== Targeted cationic fecal metabolites across three generations: infants, mothers and maternal grandmothers ==

Stool from infants under one year, their mothers and their maternal grandmothers was freeze-dried and analysed by capillary electrophoresis–mass spectrometry in positive ion mode. A targeted panel of amino acids and bacterial amines was measured. Infants differ from adults in both gut microbiota and diet, which is milk-based in early infancy.

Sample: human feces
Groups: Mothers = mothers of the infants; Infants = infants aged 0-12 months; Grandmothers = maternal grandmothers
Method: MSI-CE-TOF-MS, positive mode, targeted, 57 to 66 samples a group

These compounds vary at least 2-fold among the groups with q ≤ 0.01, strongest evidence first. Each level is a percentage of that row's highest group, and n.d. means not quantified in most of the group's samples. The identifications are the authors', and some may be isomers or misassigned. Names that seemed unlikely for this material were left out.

Putrescine: Mothers = 6, Infants = 100, Grandmothers = 5; Cadaverine: Mothers = 4, Infants = 100, Grandmothers = 8; Choline: Mothers = 15, Infants = 100, Grandmothers = 27; Histidine: Mothers = 18, Infants = 100, Grandmothers = 18; GABA: Mothers = 15, Infants = 100, Grandmothers = 18; Glycine: Mothers = 35, Infants = 100, Grandmothers = 45; Aspartic acid: Mothers = 49, Infants = 100, Grandmothers = 45; Tryptophan: Mothers = 35, Infants = 100, Grandmothers = 49.

Every compound in the panel is highest in infants. The largest differences are in putrescine and cadaverine, whose levels in mothers and grandmothers are only a few percent of the infants' levels. Mothers and grandmothers are broadly similar to each other. Variation between individuals is large within every group.